Mammary adipose tissue lipids in APOE/LDLR double-knockout versus wild-type Wuzhishan pigs

Apolipoprotein E and the LDL receptor mediate uptake of cholesterol-rich lipoproteins from the blood, and pigs lacking both develop severe hypercholesterolaemia. Mammary fat from adult female double-knockout Wuzhishan miniature pigs was compared with that of age- and sex-matched wild-type pigs. Samples were collected after a 24-hour fast and profiled by reversed-phase LC-MS in positive-ion mode.

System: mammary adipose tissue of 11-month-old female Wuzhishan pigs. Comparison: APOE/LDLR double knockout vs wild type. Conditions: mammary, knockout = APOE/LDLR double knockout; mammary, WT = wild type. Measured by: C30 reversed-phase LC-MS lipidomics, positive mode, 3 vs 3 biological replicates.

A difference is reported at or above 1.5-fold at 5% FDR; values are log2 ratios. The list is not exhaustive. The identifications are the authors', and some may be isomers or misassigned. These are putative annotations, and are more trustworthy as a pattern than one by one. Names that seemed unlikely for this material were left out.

Of 64 compounds compared, 1 was higher and 2 lower in “mammary, knockout” than in “mammary, WT”.

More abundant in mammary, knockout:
Coenzyme Q10: +1.3.

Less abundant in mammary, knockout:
TG 16:0_16:0_17:0: -2.2; TG 17:1_18:1_18:2: -2.0.

Both triacylglycerols that are lower in knockout tissue carry a 17-carbon acyl chain. Coenzyme Q10 is higher in knockout tissue. Similar shifts appear in other fat depots of the same knockout animals, so the change likely reflects the animals rather than the mammary depot alone.